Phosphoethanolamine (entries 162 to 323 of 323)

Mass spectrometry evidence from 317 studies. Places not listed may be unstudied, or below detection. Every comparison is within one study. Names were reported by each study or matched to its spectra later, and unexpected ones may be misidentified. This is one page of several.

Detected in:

- duodenal contents (Mus musculus) | 1 study
- jejunal contents (Mus musculus) | 1 study
- ileal contents (Mus musculus) | 1 study
- colon contents (Mus musculus) | 1 study
- brown adipocytes (Mus musculus) | 1 study
- testis (Mus musculus) | 1 study
- oral squamous cell carcinoma (Mus musculus) | 1 study
- femur (Mus musculus) | 1 study
- heart left ventricle (Mus musculus) | 1 study
- RAW264.7 cells (Mus musculus) | 1 study
- hepatocellular carcinoma (Mus musculus) | 1 study
- medial prefrontal cortex (Mus musculus) | 1 study
- tumor-associated macrophages (Mus musculus) | 1 study
- frontal lobe (Mus musculus) | 1 study
- 4T1 tumor (Mus musculus) | 1 study
- MSIE cells (Mus musculus) | 1 study
- colorectal tumor (Mus musculus) | 1 study
- lung (Mus musculus) | 1 study
- proximal tubular epithelial cells (Mus musculus) | 1 study
- intestinal contents (Mus musculus) | 1 study
- intestinal contents (Mus musculus with Escherichia coli) | 1 study
- stomach (Mus musculus) | 1 study
- NIH-3T3 cells (Mus musculus) | 1 study
- lens (Mus musculus) | 1 study
- lens fiber cells (Mus musculus) | 1 study
- epididymal white adipose tissue (Mus musculus) | 1 study
- skeletal muscle (Mus musculus) | 1 study
- visceral white adipose tissue (Mus musculus) | 1 study
- CD8-positive T cells (Mus musculus) | 1 study
- forebrain (Mus musculus with Toxoplasma gondii) | 1 study
- prostate (Mus musculus) | 1 study
- entorhinal cortex (Mus musculus) | 1 study
- primary visual cortex (Mus musculus) | 1 study
- cecal content (Mus musculus) | 1 study
- embryonic fibroblasts (Mus musculus) | 1 study
- macrophages (Mus musculus) | 1 study
- blood serum (Mus musculus with Babesia microti) | 1 study
- bone marrow stromal cells (Mus musculus) | 1 study
- bone marrow monocytes (Mus musculus) | 1 study
- flower (Oldenlandia corymbosa) | 1 study
- fruit (Oldenlandia corymbosa) | 1 study
- leaf (Oldenlandia corymbosa) | 1 study
- root (Oldenlandia corymbosa) | 1 study
- stem (Oldenlandia corymbosa) | 1 study
- flower (Oldenlandia diffusa) | 1 study
- fruit (Oldenlandia diffusa) | 1 study
- root (Oldenlandia diffusa) | 1 study
- stem (Oldenlandia diffusa) | 1 study
- aortic valve (Oryctolagus cuniculus) | 1 study
- longissimus dorsi muscle (Oryctolagus cuniculus) | 1 study
- abdominal aorta (Oryctolagus cuniculus) | 1 study
- colonic contents (Ovis aries) | 1 study
- rumen contents (Ovis aries) | 1 study
- longissimus dorsi muscle (Ovis aries) | 1 study
- milk (Ovis aries) | 1 study
- rhizome (Paris fargesii) | 1 study
- rhizome (Paris forrestii) | 1 study
- rhizome (Paris polyphylla) | 1 study
- rhizome (Paris polyphylla var. yunnanensis) | 1 study
- hepatopancreas (Penaeus vannamei) | 1 study
- leaf (Pisum sativum) | 1 study
- hemolymph (Plagiodera versicolora) | 1 study
- fruiting body (Pleurotus geesteranus) | 1 study
- root (Populus x canescens) | 1 study
- brain (Rattus norvegicus) | 1 study
- colon (Rattus norvegicus) | 1 study
- feces (Rattus norvegicus) | 1 study
- kidney (Rattus norvegicus) | 1 study
- trigeminal nucleus caudalis (Rattus norvegicus) | 1 study
- blood plasma (Rattus norvegicus) | 1 study
- left ventricle (Rattus norvegicus) | 1 study
- cultured cells (Salmonella enterica) | 1 study
- liver (Silurus meridionalis) | 1 study
- leaf (Solanum tuberosum) | 1 study
- cultured cells (Streptococcus pneumoniae) | 1 study
- embryo (Strongylocentrotus purpuratus) | 1 study
- blood serum (Sus scrofa) | 1 study
- biceps femoris muscle (Sus scrofa) | 1 study
- cervix (Sus scrofa) | 1 study
- endometrium (Sus scrofa) | 1 study
- jejunum (Sus scrofa) | 1 study
- heart (Sus scrofa) | 1 study
- milk (Sus scrofa) | 1 study
- ileum (Sus scrofa) | 1 study
- mycelium (Verticillium dahliae) | 1 study
- leaf (Vitis vinifera) | 1 study
- cultured cells (Yarrowia lipolytica) | 1 study
- leaf (Zea mays) | 1 study
- grassland soil (microbial community) | 1 study
- hindgut (microbial community with Apis mellifera) | 1 study
- hindgut (microbial community with Bombus terrestris) | 1 study

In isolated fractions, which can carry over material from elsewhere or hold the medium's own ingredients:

- leaf surface, surface wash (Arabidopsis thaliana) | 1 study
- duodenum, mucus (Camelus bactrianus) | 1 study
- culture medium (Enterobacter ludwigii) | 1 study
- cultured cells, culture medium (Enterococcus faecalis) | 1 study
- cultured cells, culture medium (Klebsiella aerogenes) | 1 study
- cultured cells, culture medium (Lacticaseibacillus rhamnosus) | 1 study
- cultured cells, culture medium (Limosilactobacillus fermentum) | 1 study
- cultured cells, culture medium (Morganella morganii) | 1 study
- cultured cells, culture medium (Proteus mirabilis) | 1 study
- cultured cells, culture medium (Providencia stuartii) | 1 study
- root, root exudate (Prunus persica) | 1 study
- cultured cells, extracellular vesicles (Shewanella oneidensis) | 1 study

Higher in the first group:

- 10 mM lactic acid vs control medium (12 days), in human T cells expanded in culture from peripheral blood mononuclear cells after anti-CD3/CD28 activation: 2.2x (n=4)
- spontaneously hypertensive rats vs Wistar-Kyoto rats, in blood plasma of 40-week-old rats: 1.6x (n=6)
- after maximal exercise vs at rest, natural bodybuilders, in venous blood serum of healthy adult men: 1.6x (n=9)
- after maximal exercise vs at rest, sprinters, in venous blood serum of healthy adult men: 1.6x (n=8)
- IFN-γ (overnight) vs unstimulated, in bone marrow-derived macrophages from male C57BL/6 mice, differentiated with L929-conditioned medium: 1.5x (n=4)
- M-CSF vs GM-CSF differentiation (7 days), in bone marrow-derived macrophages of C57BL/6J mice: 3.2x (n=6)
- tumour vs adjacent normal tissue, patients over 65, in breast tissue from women with hormone receptor-positive invasive breast cancer: 2.5x (n=9)
- 48 h vs 24 h after inoculation (after glucose depletion), ATG1-complemented strain, in Candida albicans cells grown in YPD batch culture: 3.5x (n=3)
- 72 h vs 24 h after inoculation (after glucose depletion), ATG1-complemented strain, in Candida albicans cells grown in YPD batch culture: 3.5x (n=3)
- definitive endoderm vs pluripotent stem cells, wild type, in definitive endoderm cells differentiated from human pluripotent stem cells vs human pluripotent stem cells: 71x (n=8)
- 50 vs 30 days after pollination, in exocarp of developing Juglans mandshurica fruit: 2.2x (n=3)
- 90 vs 30 days after pollination, in exocarp of developing Juglans mandshurica fruit: 2.4x (n=3)
- ischemia-reperfusion injury vs sham surgery (day 21), in kidney of adult male C57BL/6 mice: 4.7x (n=4)
- unilateral ischemia-reperfusion vs sham surgery (day 10), in kidney of adult male C57BL/6 mice: 1.8x (n=4)
- unilateral ureteral obstruction (14 days) vs sham, proximal tubule Insig1 knockout, in left kidneys of male C57BL/6J mice: 2.5x (n=5)
- 48 h re-watering vs 96 h PEG-6000 osmotic stress, in leaves of Zea mays B73 seedlings: 2.5x (n=3)
- esca chlorotic leaves vs healthy vines, in leaves of field-grown Vitis vinifera 'Malvasia Fina' vines: 1.6x (n=6)
- drought (15–20% soil water content) vs well-watered, same accessions, in leaves of young glasshouse-grown Camelina sativa plants from a diversity panel of accessions: 2.2x (n=34)
- postnatal day 3 vs embryonic day 18, in lenses of wild-type C57BL/6J mice: 2.5x (n=4)
- tetracycline vs saline, in liver of male ICR mice: 1.8x (n=7)
- early-stage lung adenocarcinoma tumour vs paired normal adjacent tissue, in resected lung tissue from patients with early-stage lung adenocarcinoma: 2x (n=65)
- 2 mM butyrate (2 days) vs untreated, in immortalized mouse small intestinal epithelial (MSIE) cells: 15x (n=4)
- 6 months vs 0 months of storage at 2 °C, cultivar Yanshanzaofeng, in kernels of Chinese chestnut (Castanea mollissima) nuts stored at 2 °C: 1.9x (n=3)
- KMT9α siRNA knockdown vs control siRNA (72 h), in human PC-3M prostate cancer cells: 1.7x (n=6)
- ISC1 strains vs Core Group strains, in cultured Leishmania donovani promastigotes (stationary phase) cloned from clinical isolates: 2.2x (n=4)
- oligomycin (1 µM overnight) vs untreated, BCR knockout, in human Ramos Burkitt lymphoma cells: 7x (n=4)
- BCR knockout vs wild type, both with oligomycin (1 µM overnight), in human Ramos Burkitt lymphoma cells: 4.2x (n=4)
- 200 mM NaCl vs water (1 day), in roots of Cucurbita pepo cv. Xinhu 105 seedlings: 3.1x (n=3)
- fourth vs first developmental stage, stems, in stems of field-grown Ephedra monosperma plants: 2.1x (n=3)
- live G. vaginalis vs untreated, in culture supernatant of human THP-1 monocytic cells: 2.8x (n=3)
- CE3130 scion vs CE3027 scion, both on CE3027 rootstock, in tubers of greenhouse-grown diploid potato lines: 2x (n=5)
- 2-deoxyglucose plus metformin (24 h) vs untreated, in human glioblastoma UVW cells expressing the noradrenaline transporter: 4.8x (n=4)

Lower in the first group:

- fourth vs first developmental stage, bracts, in bracts of field-grown Ephedra monosperma plants: 5.1x (n=3)
- middle cerebral artery occlusion stroke vs sham surgery, in brain of rats: 1.8x (n=6)
- DSS-induced colitis vs healthy control, in colon tissue of male C57BL/6 mice: 3.7x (n=6)
- nitrogen deprivation 24 h vs 0 h, in cell-wall deficient Chlamydomonas reinhardtii CC-400 cw15 cells grown in light in TAP medium: 2.6x (n=3)
- bare (plant exclusion) vs vegetated grassland, in topsoil (0–10 cm) from field plots of a grassland plant-exclusion experiment: 1.5x (n=7)
- PEG-6000 osmotic stress (48 h) vs before treatment, in leaves of Zea mays B73 seedlings: 1.7x (n=3)
- PEG-6000 osmotic stress (96 h) vs before treatment, in leaves of Zea mays B73 seedlings: 2x (n=3)
- cultivar Hopi Red Dye vs Golden Giant, in leaves of 2-month-old greenhouse-grown Amaranthus cruentus plants: 3.9x (n=3)
- browning-resistant Yanshanzaofeng vs browning-susceptible Yanlong, at harvest, in kernels of Chinese chestnut (Castanea mollissima) nuts stored at 2 °C: 2.6x (n=3)
- embryonic day 27 vs embryonic day 21, in skin of female Yulin black duck embryos: 3.3x (n=6)
- 120 d storage at 12 °C vs at harvest, in taproots of greenhouse-grown sugarbeet (Beta vulgaris) plants: 2x (n=6)
- sonication 45 min at 20 °C vs no sonication, in tempe made from Glycine max soybeans fermented with a Rhizopus starter: 1.8x (n=3)

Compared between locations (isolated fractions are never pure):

- anterior insular cortex vs parietal cortex, in cerebral cortex of adult crab-eating macaques: 2.1x higher (n=5)
- flower vs leaf, in Oldenlandia corymbosa: 4.9x higher (n=6)
- flower vs leaf, in Oldenlandia diffusa: 5.7x higher (n=6)
- fruit vs flower, in Oldenlandia corymbosa: 2.2x higher (n=6)
- ileal vs duodenal Peyer's patches, in Camelus bactrianus mucus: 120x lower (n=6)
- induced renal tubular epithelial cells vs the embryonic fibroblasts they were reprogrammed from, both untreated, in Mus musculus: 22x lower (n=3)
- jejunal vs duodenal Peyer's patches, in Camelus bactrianus mucus: 91x lower (n=6)
- leaf vs root, in Oldenlandia corymbosa: 6.8x lower (n=6)
- leaf vs root, in Oldenlandia diffusa: 14x lower (n=6)
- stem vs root, in Oldenlandia corymbosa: 4.4x lower (n=6)
- stem vs root, in Oldenlandia diffusa: 9.3x lower (n=6)
- stem vs bract, first developmental stage, in Ephedra monosperma: 29x lower (n=3)
- stem vs bract, second developmental stage, in Ephedra monosperma: 15x lower (n=3)
- stem vs bract, third developmental stage, in Ephedra monosperma: 1.8x lower (n=3)
- stem vs bract, fourth developmental stage, in Ephedra monosperma: 2.8x lower (n=3)